**Polar metabolites in mature milk of Liaoning Cashmere goats (Capra hircus)**

Liaoning Cashmere is a Chinese goat breed raised mainly for its fibre rather than for dairy. Milk was collected at least two weeks after kidding and frozen. Polar metabolites were extracted in cold methanol–acetonitrile–water and profiled by HILIC with positive electrospray mass spectrometry.

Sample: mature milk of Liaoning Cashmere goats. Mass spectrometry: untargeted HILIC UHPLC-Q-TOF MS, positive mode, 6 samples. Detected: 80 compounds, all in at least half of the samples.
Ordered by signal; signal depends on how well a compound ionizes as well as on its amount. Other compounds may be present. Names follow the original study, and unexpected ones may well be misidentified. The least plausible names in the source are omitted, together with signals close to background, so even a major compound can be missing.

| Rank | Name |
| --- | --- |
| 1 | Carnitine |
| 2 | CAR 2:0 |
| 3 | Betaine |
| 4 | Glycerophosphocholine |
| 5 | Creatine |
| 6 | Creatinine |
| 7 | CAR 3:0 |
| 8 | Isobutyrylcarnitine |
| 9 | Lactose |
| 10 | Pantothenic acid |
| 11 | AMP |
| 12 | Glutamine |
| 13 | Adenosine |
| 14 | Nicotinamide |
| 15 | PC 16:0_18:2 |
| 16 | Citrulline |
| 17 | Glutamic acid |
| 18 | N-Methylhistidine |
| 19 | SM 34:1;O2 |
| 20 | CAR 4:0 |
| 21 | GMP |
| 22 | UDP-N-acetylglucosamine |
| 23 | Arginine |
| 24 | Hippuric acid |
| 25 | PC 18:1_18:1 |
| 26 | Riboflavin |
| 27 | PC 14:0_16:0 |
| 28 | GDP |
| 29 | 3-Hydroxyisovalerylcarnitine |
| 30 | Histidine |
| 31 | 3-Hydroxybutyrylcarnitine |
| 32 | 1-Methyladenosine |
| 33 | LPC 16:0 |
| 34 | LNFP III |
| 35 | N6,N6,N6-Trimethyllysine |
| 36 | NAD+ |
| 37 | CAR 6:0 |
| 38 | LPC 18:1 |
| 39 | GDP-mannose |
| 40 | PE 16:0_18:2 |
| 41 | PC 18:0_18:1 |
| 42 | Glycerophosphoethanolamine |
| 43 | Tyrosine |
| 44 | Urocanic acid |
| 45 | Phenylalanine |
| 46 | Asparagine |
| 47 | Thiamine |
| 48 | Threonine |
| 49 | Pro-Leu |
| 50 | LPC 18:0 |
| 51 | 5'-Methylthioadenosine |
| 52 | CDP-choline |
| 53 | ADMA |
| 54 | SM 18:1;O2/18:1 |
| 55 | Nicotinic acid |
| 56 | LPC 14:0 |
| 57 | Thiamine monophosphate |
| 58 | DG 18:0_18:2 |
| 59 | CAR 8:0 |
| 60 | UDP-galactose |
| 61 | DG 18:1_18:2 |
| 62 | Guanine |
| 63 | SM 18:1;O2/18:0 |
| 64 | CAR 14:0 |
| 65 | LPC 15:0 |
| 66 | Glycerol 3-phosphate |
| 67 | Pyridoxal |
| 68 | Tryptophan |
| 69 | myo-Inositol |
| 70 | Glucose 1-phosphate |
| 71 | Methionine |
| 72 | Cer 18:1;O2/16:0 |
| 73 | Pro-Hyp |
| 74 | Pro-Pro |
| 75 | PS 18:0_18:1 |
| 76 | LPC 17:0 |
| 77 | SM 18:1;O2/24:0 |
| 78 | CAR 12:0 |
| 79 | SM 18:1;O2/22:0 |
| 80 | SM 18:1;O2/24:1 |

Activated sugars such as UDP-N-acetylglucosamine and GDP-mannose were also detected, along with NAD+ and riboflavin.